Quinic acid

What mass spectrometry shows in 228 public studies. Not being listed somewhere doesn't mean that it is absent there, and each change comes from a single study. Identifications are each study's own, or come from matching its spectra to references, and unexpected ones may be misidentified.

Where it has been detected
  feces (Homo sapiens)  34 studies
  blood plasma (Homo sapiens)  17 studies
  feces (Mus musculus)  11 studies
  urine (Homo sapiens)  10 studies
  blood serum (Homo sapiens)  7 studies
  rumen fluid (Bos taurus)  6 studies
  blood serum (Mus musculus)  6 studies
  cecal contents (Gallus gallus)  5 studies
  cecal contents (Mus musculus)  4 studies
  leaf (Nicotiana tabacum)  4 studies
  leaf (Camellia sinensis)  3 studies
  blood serum (Bos taurus)  2 studies
  rectal contents (Bos taurus)  2 studies
  rumen fluid (Capra hircus)  2 studies
  breast milk (Homo sapiens)  2 studies
  fruit and vegetable juice (Malus domestica with Brassica oleracea with Rubus fruticosus with Citrus aurantiifolia with Zingiber officinale)  2 studies
  colon contents (Mus musculus)  2 studies
  grain (Oryza sativa)  2 studies
  rumen fluid (Ovis aries)  2 studies
  leaf (Solanum tuberosum)  2 studies
  forest soil (microbial community)  2 studies
  leaf (Achillea millefolium)  1 study
  leaf (Achyrocline satureioides)  1 study
  leaf (Agave americana)  1 study
  leaf (Ageratum conyzoides)  1 study
  leaf (Aldama arenaria)  1 study
  leaf (Aldama filifolia)  1 study
  leaf (Amaranthus caudatus)  1 study
  seed (Amaranthus caudatus)  1 study
  seed (Amaranthus cruentus)  1 study
  seed (Amaranthus hypochondriacus)  1 study
  leaf (Anteremanthus hatschbachii)  1 study
  seedling (Arabidopsis thaliana)  1 study
  aerial parts (Arabidopsis thaliana)  1 study
  seed (Arabidopsis thaliana)  1 study
  root (Arachis hypogaea)  1 study
  shoot (Arachis hypogaea)  1 study
  leaf (Arctium lappa)  1 study
  leaf (Arnica montana)  1 study
  leaf (Arrhenatherum elatius)  1 study
  leaf (Avena sativa)  1 study
  grain (Avena sativa)  1 study
  leaf (Baccharis albilanosa)  1 study
  leaf (Baccharis glaziovii)  1 study
  leaf (Baccharis organensis)  1 study
  taproot (Beta vulgaris)  1 study
  leaf (Bidens pilosa)  1 study
  leaf (Blanchetia heterotricha)  1 study
  midgut (Bombyx mori)  1 study
  whole organism (Bombyx mori)  1 study
  whole larva (Bombyx mori)  1 study
  feces (Bos taurus)  1 study
  shoot (Brassica napus)  1 study
  leaf (Bromus erectus)  1 study
  leaf (Calea cuneifolia)  1 study
  rectal contents (Capra hircus)  1 study
  feces (Capra hircus)  1 study
  pericarp (Capsicum annuum)  1 study
  seed (Capsicum annuum)  1 study
  placenta (Capsicum annuum)  1 study
  calyx (Capsicum annuum)  1 study
  fruit stalk (Capsicum annuum)  1 study
  shoot apical meristem (Carica papaya)  1 study
  feces (Cervus elaphus)  1 study
  leaf (Chresta martii)  1 study
  leaf (Chronopappus bifrons)  1 study
  fruit pith (Citrus reticulata)  1 study
  needle (Cryptomeria fortunei)  1 study
  leaf (Cucumis sativus)  1 study
  hypocotyl (Cucurbita moschata)  1 study
  root (Cucurbita pepo)  1 study
  leaf (Cynara scolymus)  1 study
  leaf (Dasyphyllum brasiliense)  1 study
  head (Drosophila melanogaster)  1 study
  leaf (Epimedium brevicornu)  1 study
  leaf (Epimedium brevicornu with Aspergillus cristatus)  1 study
  leaf (Eremanthus capitatus)  1 study
  floral nectar (Eriobotrya japonica)  1 study
  honey (Eriobotrya japonica)  1 study
  leaf (Espeletia spp.)  1 study
  feces (Felis catus)  1 study
  leaf (Festuca rubra)  1 study
  root (Fragaria x ananassa)  1 study
  fruit (Fragaria x ananassa)  1 study
  fruit (Fragaria × ananassa)  1 study
  leaf (Galium mollugo)  1 study
  ileal contents (Gallus gallus)  1 study
  feces (Gallus gallus)  1 study
  fruit peel (Garcinia mangostana)  1 study
  fruit flesh (Garcinia mangostana)  1 study
  tuber (Gastrodia elata with Heyndrickxia coagulans)  1 study
  leaf (Geranium pratense)  1 study
  fine root (Geranium pratense)  1 study
  leaf (Ginkgo biloba)  1 study
  hypocotyl (Glycine max with Rhizoctonia solani)  1 study
  leaf (Gymnanthemum amygdalinum)  1 study
  leaf (Heterocoma gracilis)  1 study
  colostrum (Homo sapiens)  1 study
  thrombus (Homo sapiens)  1 study
  bronchial epithelial lining fluid (Homo sapiens)  1 study
  nasal lavage fluid (Homo sapiens)  1 study
  sputum (Homo sapiens)  1 study
  saliva (Homo sapiens)  1 study
  skin (Homo sapiens)  1 study
  meconium (Homo sapiens)  1 study
  blood (Homo sapiens)  1 study
  red blood cells (Homo sapiens)  1 study
  pancreas (Homo sapiens)  1 study
  leaf (Hordeum vulgare)  1 study
  grain (Hordeum vulgare)  1 study
  leaf (Knautia arvensis)  1 study
  leaf (Lathyrus pratensis)  1 study
  shoot (Lavandula angustifolia)  1 study
  shoot (Lotus burttii)  1 study
  shoot (Lotus corniculatus)  1 study
  shoot (Lotus creticus)  1 study
  shoot (Lotus filicaulis)  1 study
  shoot (Lotus japonicus)  1 study
  shoot (Lotus tenuis)  1 study
  shoot (Lotus uliginosus)  1 study
  leaf (Lychnophora salicifolia)  1 study
  leaf (Lychnophora santosii)  1 study
  bud (Lycium barbarum)  1 study
  flower bud (Malus domestica)  1 study
  leaf (Matricaria chamomilla)  1 study
  seed (Medicago truncatula)  1 study
  leaf (Medicago x varia)  1 study
  duodenal contents (Mus musculus)  1 study
  jejunal contents (Mus musculus)  1 study
  ileal contents (Mus musculus)  1 study
  skin (Mus musculus)  1 study
  intestinal contents (Mus musculus)  1 study
  gastrocnemius muscle (Mus musculus)  1 study
  blood plasma (Mus musculus)  1 study
  skeletal muscle (Mus musculus)  1 study
  placenta (Mus musculus)  1 study
  fetal serum (Mus musculus)  1 study
  liver (Mus musculus)  1 study
  leaf (Nicotiana benthamiana)  1 study
  leaf (Nicotiana tabacum with Enterobacter hormaechei)  1 study
  root (Nicotiana tabacum)  1 study
  developing grain (Oryza sativa)  1 study
  leaf (Oryza sativa)  1 study
  seed (Oryza sativa)  1 study
  leaf sheath (Oryza sativa)  1 study
  blood serum (Ovis aries)  1 study
  rumen contents (Ovis aries)  1 study
  root (Paeonia lactiflora)  1 study
  fruit (Panax ginseng)  1 study
  root (Panicum virgatum with Laccaria bicolor)  1 study
  leaf (Paralychnophora atkinsiae)  1 study
  rhizome (Paris polyphylla)  1 study
  pod (Phaseolus vulgaris)  1 study
  leaf (Piper sarmentosum)  1 study
  flower (Piper sarmentosum)  1 study
  fruit (Piper sarmentosum)  1 study
  root (Piper sarmentosum)  1 study
  stem (Piper sarmentosum)  1 study
  herbal preparation (Polygala tenuifolia with Panax ginseng with Wolfiporia cocos with Acorus tatarinowii)  1 study
  root (Populus trichocarpa)  1 study
  leaf (Ranunculus acris)  1 study
  urine (Rattus norvegicus)  1 study
  cecal contents (Rattus norvegicus)  1 study
  feces (Rattus norvegicus)  1 study
  flower (Salix songarica)  1 study
  leaf (Salix songarica)  1 study
  leaf (Smallanthus sonchifolius)  1 study
  leaf (Solanum habrochaites)  1 study
  glandular trichome (Solanum habrochaites)  1 study
  ovary (Solanum lycopersicum)  1 study
  leaf (Solanum lycopersicum)  1 study
  glandular trichome (Solanum lycopersicum)  1 study
  fruit (Solanum lycopersicum)  1 study
  shoot (Solanum tuberosum)  1 study
  leaf (Solanum tuberosum with Phytophthora infestans)  1 study
  whole plant (Spirodela polyrhiza)  1 study
  blood serum (Sus scrofa)  1 study
  feces (Sus scrofa)  1 study
  feces (Taeniopygia guttata)  1 study
  leaf (Tanacetum parthenium)  1 study
  leaf (Taraxacum officinale)  1 study
  leaf (Trisetum flavescens)  1 study
  spike (Triticum aestivum)  1 study
  grain flour (Triticum aestivum)  1 study
  leaf (Triticum aestivum)  1 study
  grain (Triticum aestivum)  1 study
  leaf (Vernonanthura beyrichii)  1 study
  leaf (Vernonanthura phosphorica)  1 study
  flower (Vitex negundo)  1 study
  stem (Vitex negundo)  1 study
  leaf (Vitex negundo)  1 study
  leaf (Vitis vinifera)  1 study
  wine (Vitis vinifera)  1 study
  leaf (Zea mays)  1 study
  pasture forage (microbial community)  1 study
  compost (microbial community)  1 study
  agricultural soil (microbial community)  1 study
  compost (microbial community with Agaricus bisporus)  1 study
  fermented vegetable (microbial community with Brassica napus with Allium chrysanthum)  1 study
  supragingival dental plaque (microbial community with Homo sapiens)  1 study
  rhizosphere soil (microbial community with Glycine max)  1 study

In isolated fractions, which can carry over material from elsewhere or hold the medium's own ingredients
  cell suspension culture, soluble fraction (Arabidopsis thaliana)  1 study
  fruit, extracellular vesicles (Hippophae rhamnoides)  1 study
  leaf, apoplast (Hordeum vulgare)  1 study
  leaf, apoplast (Hordeum vulgare with Xanthomonas translucens)  1 study
  leaf, aqueous extract (Ilex paraguariensis)  1 study
  leaf surface, surface exudates (Lactuca sativa with Escherichia coli)  1 study
  root exudate, culture medium (Medicago sativa)  1 study
  root, root exudates (Musa acuminata)  1 study

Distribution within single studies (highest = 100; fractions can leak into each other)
  Capsicum annuum: pericarp 100, placenta 40, fruit stalk 31, calyx 26, down to seed 6

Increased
  Charles River (hyperparasitemia-susceptible) vs Jackson (resistant) vendor mice — blood serum of 7-week-old female C57BL/6 mice — 1.6x (n=6)
  calorie restriction (fasted overnight) vs ad libitum feeding (not fasted) — blood serum of 87-week-old female C57BL/6J mice — 4.8x (n=8)
  calorie restriction in two meals (fasted overnight) vs ad libitum feeding (not fasted) — blood serum of 87-week-old female C57BL/6J mice — 4.2x (n=8)
  50 vs 30 days after pollination — embryos of developing Juglans mandshurica fruit — 3.1x (n=3)
  cefoperazone in drinking water vs clean water — feces of mice — 29x (n=5)
  DSS-induced colitis vs untreated control — feces of adult C57BL/6J mice — 5.5x (n=8)
  wild vs captive red deer — feces of Gansu red deer (Cervus elaphus kansuensis) — 1.6x (n=6)
  inflammatory bowel disease vs healthy controls — human feces — 3.7x (n=43)
  antibiotic treatment vs untreated — feces of female C57BL/6J mice — 57x (n=8)
  fermentation day 5 vs day 0 — Huang Suan fermented vegetable made from young rapeseed pods and Allium chrysanthum — 21x (n=3)
  fermentation day 10 vs day 0 — Huang Suan fermented vegetable made from young rapeseed pods and Allium chrysanthum — 21x (n=3)
  fermentation day 15 vs day 0 — Huang Suan fermented vegetable made from young rapeseed pods and Allium chrysanthum — 4.4x (n=3)
  fermentation day 20 vs day 0 — Huang Suan fermented vegetable made from young rapeseed pods and Allium chrysanthum — 4.1x (n=3)
  white vs full red stage, FaCMT3 mutant fruit — fruit of cultivated strawberry (Fragaria x ananassa 'Benihoppe') — 2.7x (n=6)
  black rice varieties vs brown rice varieties — mature unmilled grains of Asian rice (Oryza sativa) varieties — 2.9x (n=4)
  black rice varieties vs red rice varieties — mature unmilled grains of Asian rice (Oryza sativa) varieties — 2.5x (n=24)
  redeye mutant vs iso31 control — heads of mixed-sex adult Drosophila melanogaster on the iso31 background — 1.8x (n=5)
  30 vs 15 days after flowering, ambient temperature — leaves of field-grown rice during grain filling — 2.7x (n=6)
  35S::sp-GhJAZ24 transgenic vs wild type — leaves of Nicotiana benthamiana plants — 1.9x (n=6)
  cultivar Emerald Tassels vs Coral Fountain — leaves of 2-month-old greenhouse-grown Amaranthus caudatus plants — 1.9x (n=3)
  90 days vs 15 days after sprouting — leaves of field-grown Smallanthus sonchifolius (yacón) plants — 7.7x (n=3)
  chemical plus bio-organic fertilizer vs chemical fertilizer alone — roots of Nicotiana tabacum plants grown in rhizoboxes — 1.6x (n=3)
  cultivar Emerald Tassels vs Coral Fountain — mature grains of Amaranthus caudatus — 2.4x (n=3)
  deoxynivalenol vs water mock at 24 h, cultivar Remus — treated spikelets with rachis from flowering ears of Triticum aestivum — 2x (n=5)
  deoxynivalenol vs water mock at 48 h, cultivar Remus — treated spikelets with rachis from flowering ears of Triticum aestivum — 1.9x (n=5)
  deoxynivalenol vs water mock at 24 h, parent line CM — treated spikelets with rachis from flowering ears of Triticum aestivum — 2.6x (n=5)
  deoxynivalenol vs water mock at 48 h, parent line CM — treated spikelets with rachis from flowering ears of Triticum aestivum — 2.5x (n=5); this study has 7 more such comparisons

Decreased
  transplant recipients without GVHD (day 90) vs healthy sibling donors — human EDTA blood plasma from adults in HLA-identical sibling stem cell transplant pairs — 3.4x (n=30)
  transplant recipients at acute GVHD onset vs healthy sibling donors — human EDTA blood plasma from adults in HLA-identical sibling stem cell transplant pairs — 3.5x (n=26)
  70 vs 30 days after pollination — embryos of developing Juglans mandshurica fruit — 5.7x (n=3)
  90 vs 30 days after pollination — embryos of developing Juglans mandshurica fruit — 33x (n=3)
  preventive D-lactate-free probiotic vs none, both with DSS colitis — feces of adult C57BL/6J mice — 17x (n=10)
  therapeutic D-lactate-free probiotic vs none, both with DSS colitis — feces of adult C57BL/6J mice — 7.1x (n=10)
  loquat honey vs loquat nectar — mature loquat (Eriobotrya japonica) honey made by honey bees vs floral nectar of loquat (Eriobotrya japonica) — 6.4x (n=3)
  40 vs 20 days after topping, field site LF — leaves of field-grown Nicotiana tabacum cv. K326 plants — 1.7x (n=3)
  after vs before solid-state fermentation with Aspergillus cristatus — Epimedium brevicornu leaf material for solid-state fermentation — 2.1x (n=3)
  night (3 am) vs day (3 pm) harvest — fully expanded leaves of 2-year-old Agave americana var. marginata plants — 1.9x (n=3)
  P. infestans 96 hpi vs before inoculation, resistant cultivar Ziyun No.1 — leaves of potato (Solanum tuberosum) plantlets — 2.3x (n=6)
  winter vs summer — needles of mature Cryptomeria fortunei trees — 2.5x (n=3)
  tea intercropping vs monocropping, fourth sampling — roots of Paeonia lactiflora (white peony) plants — 2x (n=3)
  NaCl stress (4 days) vs no salt — roots of hydroponically grown peanut (Arachis hypogaea cv. Luhua 14) seedlings — 1.6x (n=6)
  14 vs 7 days after flowering, cv. 9311 — developing grains of Oryza sativa indica cv. 9311 — 2.4x (n=4)
  14 vs 7 days after flowering, cv. Nipponbare — developing grains of Oryza sativa japonica cv. Nipponbare — 2.9x (n=3)
  14 vs 7 days after flowering, cv. Nongken 58 — developing grains of Oryza sativa japonica cv. Nongken 58 — 2.8x (n=4)
  14 vs 7 days after flowering, cv. Qingfengai — developing grains of Oryza sativa indica cv. Qingfengai — 3x (n=4)
  salt stress then 3-day recovery vs no salt — shoots of hydroponically grown peanut (Arachis hypogaea cv. Luhua 14) seedlings — 3.7x (n=6)

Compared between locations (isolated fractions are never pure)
  calyx vs pericarp — Capsicum annuum — 4.2x lower (n=3)
  flower vs leaf, both from Shihezi — Salix songarica — 3.3x higher (n=3)
  leaf vs fine root — Knautia arvensis — 29x higher (n=24)
  placenta vs pericarp — Capsicum annuum — 2.8x lower (n=3)
  seed vs pericarp — Capsicum annuum — 16x lower (n=3)